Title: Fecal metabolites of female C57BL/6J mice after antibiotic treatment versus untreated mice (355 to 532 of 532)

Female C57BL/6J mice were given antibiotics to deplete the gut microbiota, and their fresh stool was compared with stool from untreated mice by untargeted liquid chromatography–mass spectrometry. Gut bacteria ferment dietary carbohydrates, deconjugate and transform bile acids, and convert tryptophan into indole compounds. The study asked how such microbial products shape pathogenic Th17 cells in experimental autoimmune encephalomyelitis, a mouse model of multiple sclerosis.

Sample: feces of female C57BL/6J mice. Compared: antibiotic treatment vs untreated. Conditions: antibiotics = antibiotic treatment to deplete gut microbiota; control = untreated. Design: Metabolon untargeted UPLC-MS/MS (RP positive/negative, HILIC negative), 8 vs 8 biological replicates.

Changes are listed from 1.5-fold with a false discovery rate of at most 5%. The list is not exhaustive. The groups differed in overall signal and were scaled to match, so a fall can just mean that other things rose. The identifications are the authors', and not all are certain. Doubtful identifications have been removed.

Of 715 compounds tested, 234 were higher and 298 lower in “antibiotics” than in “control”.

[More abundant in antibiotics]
Ribitol: 3.1x, 8/8 agree; 1,5-Anhydroglucitol: 3x, 8/8 agree; PC 16:0_18:2: 3x, 8/8 agree; DG 18:1_18:1 (tentative): 2.9x, 8/8 agree; LPE 18:2 (tentative): 2.9x, 8/8 agree; PC 14:0_16:0: 2.9x, 8/8 agree; N-Acetyltyrosine: 2.9x, 7/7 agree; gamma-Glu-Gly: 2.9x, 8/8 agree; Nicotinamide: 2.9x, 8/8 agree; Protoporphyrin IX: 2.9x, 8/8 agree; LPE 18:0: 2.8x, 8/8 agree; LPI 16:0: 2.8x, 8/8 agree; DGDG 18:2_18:2 (tentative): 2.7x, 8/8 agree; Citric acid: 2.7x, 8/8 agree; PC P-16:0/18:2 (tentative): 2.6x, 8/8 agree; Leu-Ala: 2.6x, 8/8 agree; PC 18:0_22:6: 2.6x, 8/8 agree; N-Acetylisoputreanine: 2.5x, 8/8 agree; gamma-Glu-Thr: 2.5x, 8/8 agree; gamma-Glu-Val: 2.5x, 8/8 agree; PC 16:0_16:0: 2.5x, 8/8 agree; N-Acetylarginine: 2.3x, 8/8 agree.
3,4-Dihydroxybutyric acid: 2.3x, 8/8 agree; Threonine: 2.3x, 8/8 agree; alpha-Tocopherol acetate: 2.3x, 8/8 agree; Cytidine: 2.2x, 8/8 agree; Deoxyguanosine: 2.2x, 8/8 agree; Thymidine: 2.1x, 8/8 agree; Aconitic acid: 2.1x, 8/8 agree; gamma-Glu-His: 2.1x, 8/8 agree; 1-Methyl-5-imidazolelactic acid: 2.1x, 8/8 agree; LPC 18:0: 2.1x, 8/8 agree; N-Acetylmethionine sulfoxide: 2.1x, 8/8 agree; PE P-16:0/18:1 (tentative): 2.1x, 8/8 agree; CAR 3:0;DC: 2x, 8/8 agree; Tryptophan: 2x, 8/8 agree; Uridine: 2x, 8/8 agree; DGMG 16:0 (tentative): 2x, 8/8 agree; LPI 18:0: 2x, 8/8 agree; Proline: 2x, 8/8 agree; Glycerophosphocholine: 1.9x, 8/8 agree; PC 18:1_18:2 (tentative): 1.9x, 8/8 agree; DG 16:0_18:2 (tentative): 1.9x, 8/8 agree; O-Sulfotyrosine: 1.9x, 8/8 agree.
Methyl phosphate: 1.8x, 8/8 agree; DG 34:3 (tentative): 1.8x, 8/8 agree; N-Acetylasparagine: 1.8x, 8/8 agree; Stearidonic acid: 1.8x, 3/3 agree; N-Acetyl-beta-glucosaminylamine: 1.8x, 8/8 agree; Histidine: 1.8x, 8/8 agree; CAR 16:0: 1.7x, 8/8 agree; Glycerophosphoinositol (tentative): 1.7x, 8/8 agree; PE 18:1_18:2 (tentative): 1.7x, 8/8 agree; Palmitoylcholine: 1.7x, 8/8 agree; Pyruvic acid: 1.7x, 8/8 agree; Glutamine: 1.7x, 8/8 agree; Linoleoyl ethanolamide: 1.7x, 6/8 agree; Guanidoacetic acid: 1.7x, 8/8 agree; PC P-16:0/20:4 (tentative): 1.7x, 8/8 agree; Trimethylamine N-oxide: 1.7x, 8/8 agree; N-Carbamoylputrescine: 1.6x, 8/8 agree; beta-Sitosterol: 1.6x, 8/8 agree; MG 18:3: 1.6x, 8/8 agree; Tyr-Gly: 1.6x, 8/8 agree; 7-Methylguanine: 1.6x, 8/8 agree; Cholesterol sulfate: 1.6x, 8/8 agree.
N-Acetylleucine: 1.6x, 8/8 agree; DG 16:0_18:3 (tentative): 1.6x, 8/8 agree; Campesterol: 1.5x, 8/8 agree; 2-Oxoadipic acid: 1.5x, 6/6 agree; Linoleoylcholine (tentative): 1.5x, 8/8 agree.

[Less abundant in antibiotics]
2-Hydroxynervonic acid (tentative): 4x, 8/8 agree; 4-Hydroxycinnamic acid: 3.9x, 7/7 agree; 3-Hydroxyoleic acid (tentative): 3.8x, 8/8 agree; Myristic acid: 3.7x, 8/8 agree; 1-Deoxysphinganine: 3.7x, 8/8 agree; 3-Dehydroshikimic acid: 3.6x, 8/8 agree; FA 12:1;DC (tentative): 3.6x, 5/5 agree; Ribose: 3.6x, 8/8 agree; 2,3-Dihydroxyisovaleric acid: 3.6x, 8/8 agree; 3-Methyl-2-oxobutanoic acid: 3.5x, 4/4 agree; gamma-Glu-Glu: 3.5x, 8/8 agree; 3-Hydroxydodecanedioic acid (tentative): 3.5x, 7/7 agree; Mevalonolactone: 3.5x, 7/7 agree; N2,N6-Diacetyllysine: 3.4x, 8/8 agree; 3-Methylhistidine: 3.4x, 2/2 agree; Eicosanedioic acid: 3.3x, 7/7 agree; Cer 18:1;O2/18:0 (tentative): 3.3x, 5/5 agree; gamma-Glu-Met: 3.3x, 8/8 agree; FA 14:1: 3.3x, 8/8 agree; Glyceric acid: 3.3x, 8/8 agree; FA 17:1: 3.2x, 8/8 agree; 1-Methyl-4-imidazoleacetic acid: 3.2x, 8/8 agree.
Palmitoylethanolamide: 3.2x, 8/8 agree; SPB 20:1;O2 (tentative): 3.2x, 8/8 agree; Glucose: 3.1x, 8/8 agree; N-Acetylglucosamine 6-sulfate: 3.1x, 7/7 agree; Val-Gly: 3.1x, 7/7 agree; Xylose: 3.1x, 8/8 agree; Lys-Leu: 3.1x, 8/8 agree; Taurine: 3.1x, 8/8 agree; N-Acetylglucosamine or N-Acetylgalactosamine: 3.1x, 8/8 agree; 9,10-DiHOME: 3.1x, 8/8 agree; Palmitoleic acid: 3x, 8/8 agree; Adenosine: 3x, 8/8 agree; PE 16:0_18:1: 3x, 8/8 agree; 2-Oxoglutaric acid: 3x, 8/8 agree; Valeric acid: 3x, 8/8 agree; beta-Homoproline: 2.9x, 8/8 agree; FA 22:2: 2.9x, 8/8 agree; N-Acetylputrescine: 2.8x, 8/8 agree; Indole-3-acetic acid: 2.8x, 3/3 agree; Phosphate: 2.8x, 8/8 agree; Sphingosine: 2.8x, 8/8 agree; N6-Methyladenosine: 2.8x, 8/8 agree.
Heptadecanoic acid: 2.7x, 8/8 agree; Cer 18:1;O2/18:1 (tentative): 2.7x, 8/8 agree; Kynurenic acid: 2.7x, 8/8 agree; 3-Hydroxyisovaleric acid: 2.6x, 8/8 agree; Glutamic acid: 2.6x, 8/8 agree; Oleoyl ethanolamide: 2.6x, 8/8 agree; LPA 16:0: 2.5x, 3/3 agree; alpha-Tocotrienol: 2.5x, 8/8 agree; Mannose: 2.5x, 8/8 agree; N6-Formyllysine: 2.5x, 8/8 agree; Maltose: 2.5x, 8/8 agree; Ethylmalonic acid: 2.5x, 7/7 agree; Biliverdin: 2.4x, 8/8 agree; Cerebronic acid (tentative): 2.4x, 8/8 agree; Glycerophosphoglycerol: 2.4x, 8/8 agree; CAR 17:0 (tentative): 2.3x, 4/4 agree; Pyrraline: 2.3x, 7/7 agree; LPG 18:2 (tentative): 2.2x, 8/8 agree; Ala-Leu: 2.2x, 8/8 agree; FA 20:1;DC (tentative): 2.2x, 8/8 agree; PE 16:0_18:2: 2.2x, 8/8 agree; Leu-Gly: 2.2x, 8/8 agree.
alpha-Tocopherol: 2.2x, 8/8 agree; 3-Hydroxysebacic acid: 2.1x, 8/8 agree; Xanthine: 2.1x, 8/8 agree; Bilirubin: 2.1x, 8/8 agree; Phenylpyruvic acid: 2.1x, 5/5 agree; gamma-Glu-Tyr: 2.1x, 3/3 agree; gamma-Tocotrienol: 2.1x, 8/8 agree; LPS 16:0 (tentative): 2.1x, 8/8 agree; SM 33:1;O2 (tentative): 2x, 6/6 agree; Retinol: 2x, 5/5 agree; 2,3-Dihydroxybutyric acid: 1.9x, 8/8 agree; Phenethylamine: 1.9x, 8/8 agree; N-Acetylserine: 1.9x, 8/8 agree; Ribulose or Xylulose: 1.9x, 8/8 agree; Methionine sulfoxide: 1.9x, 8/8 agree; 3-Hydroxysuberic acid: 1.9x, 8/8 agree; LPE 16:0: 1.9x, 8/8 agree; Behenic acid (tentative): 1.8x, 7/8 agree; Dihydrouridine: 1.8x, 8/8 agree; FA 22:1: 1.8x, 8/8 agree; N6-Methyllysine: 1.8x, 8/8 agree; S-Methylcysteine: 1.8x, 7/7 agree.
18-Methylnonadecanoic acid: 1.7x, 6/8 agree; Nonadecanoic acid: 1.7x, 8/8 agree; Tricarballylic acid: 1.7x, 8/8 agree; Oxindolylalanine: 1.7x, 8/8 agree; gamma-Glu-Ile (tentative): 1.7x, 8/8 agree; 25-Hydroxycholesterol sulfate: 1.7x, 8/8 agree; N-Formylphenylalanine: 1.6x, 3/3 agree; Thioproline: 1.6x, 8/8 agree; 16-Hydroxyhexadecanoic acid: 1.6x, 8/8 agree; Anthranilic acid: 1.6x, 8/8 agree; 3-Amino-2-piperidone: 1.6x, 8/8 agree; Alanine: 1.6x, 8/8 agree; N-Palmitoylglycine: 1.6x, 8/8 agree; 12,13-DiHOME: 1.6x, 8/8 agree; Cer 18:0;O2/16:0: 1.6x, 8/8 agree; Syringic acid: 1.6x, 8/8 agree; Urocanic acid: 1.6x, 8/8 agree; FA 19:1: 1.5x, 8/8 agree; Sinapic acid: 1.5x, 8/8 agree.